(S)-3-Aminoisobutyric acid

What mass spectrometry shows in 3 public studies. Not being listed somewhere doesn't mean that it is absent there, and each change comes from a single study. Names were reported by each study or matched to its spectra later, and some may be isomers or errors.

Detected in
• feces (Mus musculus)	2 studies
• feces (Homo sapiens)	1 study
• liver (Mus musculus)	1 study

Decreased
• feces of mice; high-fat diet vs control diet: 2.2-fold (n=3)